**4-Hydroxyphenyllactic acid**

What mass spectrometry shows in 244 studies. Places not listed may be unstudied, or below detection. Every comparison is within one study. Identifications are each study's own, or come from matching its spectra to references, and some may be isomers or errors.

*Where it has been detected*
blood plasma (Homo sapiens): 25 studies
blood serum (Homo sapiens): 22 studies
blood serum (Mus musculus): 22 studies
feces (Homo sapiens): 16 studies
feces (Mus musculus): 11 studies
blood plasma (Mus musculus): 9 studies
urine (Homo sapiens): 7 studies
colon contents (Mus musculus): 7 studies
rumen fluid (Bos taurus): 5 studies
cecal contents (Mus musculus): 5 studies
blood serum (Rattus norvegicus): 5 studies
saliva (Homo sapiens): 4 studies
liver (Mus musculus): 4 studies
blood plasma (Bos taurus): 3 studies
blood serum (Bos taurus): 3 studies
breast milk (Homo sapiens): 3 studies
cecal contents (Rattus norvegicus): 3 studies
blood serum (Sus scrofa): 3 studies
feces (Bos taurus): 2 studies
rectal contents (Bos taurus): 2 studies
milk (Bos taurus): 2 studies
cecal contents (Gallus gallus): 2 studies
MDA-MB-231 cells (Homo sapiens): 2 studies
gastrocnemius muscle (Mus musculus): 2 studies
quadriceps muscle (Mus musculus): 2 studies
brain (Mus musculus): 2 studies
grain (Oryza sativa): 2 studies
feces (Rattus norvegicus): 2 studies
feces (Sus scrofa): 2 studies
bloodstream form (Trypanosoma brucei): 2 studies
intestinal contents (Acrossocheilus fasciatus): 1 study
skin (Ahaetulla prasina): 1 study
seed (Amaranthus hypochondriacus): 1 study
skin (Anas platyrhynchos): 1 study
abdomen (Apis mellifera): 1 study
hindgut (Apis mellifera): 1 study
hemolymph (Bombus terrestris): 1 study
whole organism (Bombyx mori): 1 study
rumen fluid (Bos grunniens): 1 study
ovary (Canis lupus familiaris): 1 study
skeletal muscle (Capra hircus): 1 study
blood plasma (Gallus gallus): 1 study
blood plasma (Gallus gallus with Mycoplasma synoviae): 1 study
feces (Gallus gallus): 1 study
HEK293 cells (Homo sapiens): 1 study
HCCLM3 cells (Homo sapiens): 1 study
vaginal secretion (Homo sapiens): 1 study
bronchoalveolar lavage fluid (Homo sapiens): 1 study
colostrum (Homo sapiens): 1 study
dried blood spot (Homo sapiens): 1 study
cerebrospinal fluid (Homo sapiens): 1 study
monocytes (Homo sapiens): 1 study
platelets (Homo sapiens): 1 study
AGS cells (Homo sapiens with Helicobacter pylori): 1 study
AGS cells (Homo sapiens with Helicobacter pylori with Latilactobacillus sakei): 1 study
AGS cells (Homo sapiens): 1 study
bronchial epithelial lining fluid (Homo sapiens): 1 study
nasal lavage fluid (Homo sapiens): 1 study
sputum (Homo sapiens): 1 study
Ramos cells (Homo sapiens): 1 study
PC-3M cells (Homo sapiens): 1 study
blood plasma (Homo sapiens with Plasmodium falciparum): 1 study
skin (Homo sapiens): 1 study
patient-derived xenograft tumor (Homo sapiens with Mus musculus): 1 study
breast tumor (Homo sapiens): 1 study
meconium (Homo sapiens): 1 study
leukocytes (Homo sapiens): 1 study
blood plasma (Homo sapiens with Trypanosoma brucei): 1 study
MCF-7 cells (Homo sapiens): 1 study
glioblastoma xenograft (Homo sapiens with Mus musculus): 1 study
pancreas (Homo sapiens): 1 study
Panc 10.05 cells (Homo sapiens): 1 study
ISE6 cells (Ixodes scapularis): 1 study
ISE6 cells (Ixodes scapularis with Anaplasma phagocytophilum): 1 study
ISE6 cells (Ixodes scapularis with Borrelia burgdorferi): 1 study
ISE6 cells (Ixodes scapularis with Rickettsia buchneri): 1 study
hemolymph (Macrobrachium rosenbergii): 1 study
seed (Medicago truncatula): 1 study
bone marrow-derived dendritic cells (Mus musculus): 1 study
femur (Mus musculus): 1 study
colon (Mus musculus): 1 study
intestinal contents (Mus musculus): 1 study
MSIE cells (Mus musculus): 1 study
liver tumor (Mus musculus): 1 study
lung (Mus musculus): 1 study
lens (Mus musculus): 1 study
lens fiber cells (Mus musculus): 1 study
epididymal white adipose tissue (Mus musculus): 1 study
skeletal muscle (Mus musculus): 1 study
visceral white adipose tissue (Mus musculus): 1 study
embryonic stem cells (Mus musculus): 1 study
prostate (Mus musculus): 1 study
placenta (Mus musculus): 1 study
fetal serum (Mus musculus): 1 study
cerebral cortex (Mus musculus): 1 study
embryonic fibroblasts (Mus musculus): 1 study
striatum (Mus musculus): 1 study
heart (Mus musculus): 1 study
articular cartilage (Mus musculus): 1 study
blood plasma (Oryctolagus cuniculus): 1 study
blood plasma (Ovis aries): 1 study
rumen fluid (Ovis aries): 1 study
cultured cells (Proteus mirabilis): 1 study
kidney (Rattus norvegicus): 1 study
liver (Rattus norvegicus): 1 study
feces (Rhinolophus ferrumequinum): 1 study
cultured cells (Saccharomyces cerevisiae): 1 study
intestinal contents (Siniperca chuatsi): 1 study
cultured cells (Staphylococcus aureus): 1 study
blood plasma (Sus scrofa): 1 study
biceps femoris muscle (Sus scrofa): 1 study
cecal content (Sus scrofa): 1 study
placenta (Sus scrofa): 1 study
longissimus dorsi muscle (Sus scrofa): 1 study
heart (Sus scrofa): 1 study
feces (Trachemys scripta elegans): 1 study
leaf (Undaria pinnatifida): 1 study
forest soil (microbial community): 1 study
aerobic granular sludge (microbial community): 1 study
soil (microbial community with Glycine max): 1 study
hindgut (microbial community with Apis mellifera): 1 study
anammox biofilm (microbial community): 1 study
facial skin (microbial community with Mus musculus): 1 study
supragingival dental plaque (microbial community with Homo sapiens): 1 study

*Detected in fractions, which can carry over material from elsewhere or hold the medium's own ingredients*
cultured cells, culture medium (Enterococcus faecalis): 2 studies
cultured cells, culture medium (Escherichia coli): 2 studies
cultured cells, culture medium (Akkermansia muciniphila): 1 study
cell suspension culture, soluble fraction (Arabidopsis thaliana): 1 study
cultured cells, culture medium (Aspergillus fumigatus): 1 study
cultured cells, culture medium (Bacillus subtilis): 1 study
cultured cells, culture medium (Bifidobacterium longum): 1 study
root apoplastic fluid, culture medium (Brassica rapa with Pseudomonas sp.): 1 study
Ect1/E6E7 cells, culture medium (Homo sapiens with Gardnerella vaginalis): 1 study
Ect1/E6E7 cells, culture medium (Homo sapiens with Lactobacillus crispatus): 1 study
End1/E6E7 cells, culture medium (Homo sapiens): 1 study
End1/E6E7 cells, culture medium (Homo sapiens with Gardnerella vaginalis): 1 study
End1/E6E7 cells, culture medium (Homo sapiens with Lactobacillus crispatus): 1 study
VK2/E6E7 cells, culture medium (Homo sapiens): 1 study
VK2/E6E7 cells, culture medium (Homo sapiens with Gardnerella vaginalis): 1 study
VK2/E6E7 cells, culture medium (Homo sapiens with Lactobacillus crispatus): 1 study
cultured cells, culture medium (Lactobacillus crispatus): 1 study
cultured cells, culture medium (Morganella morganii): 1 study
MSIE cells, culture medium (Mus musculus): 1 study
cultured cells, culture medium (Proteus mirabilis): 1 study
cultured cells, culture medium (Providencia stuartii): 1 study
cultured cells, culture medium (Pseudarthrobacter oxydans): 1 study
cultured cells, culture medium (Saccharomyces cerevisiae): 1 study
cultured cells, culture medium (Sphingomonas montis): 1 study
cultured cells, culture medium (Staphylococcus aureus): 1 study
cultured cells, culture medium (Staphylococcus epidermidis): 1 study
cultured cells, culture medium (Staphylococcus saprophyticus): 1 study
synthetic bacterial community culture, culture medium (microbial community): 1 study
gut microbiome culture, culture medium (microbial community): 1 study

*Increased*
ketogenic diet vs control purified diet, at baseline (0 h), in blood serum of mice: 1.9-fold (n=5)
ketogenic diet vs chow, at baseline (0 h), in blood serum of mice: 2.3-fold (n=5)
podophyllotoxin (20 mg/kg/day) vs control, in serum of Sprague-Dawley rats: 1.7-fold (n=7)
fatal vs asymptomatic COVID-19, in serum of adult COVID-19 patients without major comorbidities: 2.2-fold (n=16)
live L. crispatus (24 h) vs untreated, in culture supernatant of human Ect1/E6E7 ectocervical epithelial cells: 13-fold (n=3)
live L. crispatus (24 h) vs untreated, in culture supernatant of human End1/E6E7 endocervical epithelial cells: 10-fold (n=3)
cefoperazone in drinking water vs clean water, in feces of mice: 5.6-fold (n=5)
black rice varieties vs brown rice varieties, in mature unmilled grains of Asian rice (Oryza sativa) varieties: 3.6-fold (n=4)
black rice varieties vs red rice varieties, in mature unmilled grains of Asian rice (Oryza sativa) varieties: 1.7-fold (n=24)
RIOK1 knockout vs control, in human HCCLM3 hepatocellular carcinoma cells: 2.1-fold (n=5)
colonized with full BeeCom vs microbiota-deprived, in hindguts of gnotobiotic Apis mellifera carnica worker bees: 4.3-fold (n=10)
postnatal day 56 vs postnatal day 21, vehicle-treated, in liver of C57BL/6 mice: 2.9-fold (n=6)
yogurt (fermented) vs non-fermented milk, in lyophilized dairy products made from cow's milk: 100-fold (n=5)
2 mM butyrate (2 days) vs untreated, in immortalized mouse small intestinal epithelial (MSIE) cells: 1.7-fold (n=4)
PDAC tumor vs non-tumor pancreatic tissue, in pancreatic tissue from patients with pancreatic ductal adenocarcinoma: 1.5-fold (n=33)
KMT9α siRNA knockdown vs control siRNA (72 h), in human PC-3M prostate cancer cells: 3.4-fold (n=6)
lactating cows vs growing heifers, normal period, in rumen fluid of lactating Holstein cows vs rumen fluid of Holstein growing heifers: 2.5-fold (n=6)
live L. crispatus vs untreated, in culture supernatant of human THP-1 monocytic cells: 3.2-fold (n=3)
live L. crispatus (24 h) vs untreated, in culture supernatant of human VK2/E6E7 vaginal epithelial cells: 6.6-fold (n=3)

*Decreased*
lactating cows vs heifers, both under normal conditions, in blood serum of Holstein dairy cattle: 1.6-fold (n=6)
12 months vs 6 months, vaginally delivered non-allergic infants, in feces of human infants at risk of allergy: 4.3-fold (n=39)
BeeCom lacking Lactobacillus vs full BeeCom, in hindguts of gnotobiotic Apis mellifera carnica worker bees: 2.6-fold (n=8)
methylation-defective PKM2 (3RK) vs wild-type PKM2, both re-expressed in PKM2 knockout cells, in human MCF-7 breast cancer cells: 1.6-fold (n=4)
summer heat stress vs normal period, heifers, in rumen fluid of Holstein heifers: 2.5-fold (n=6)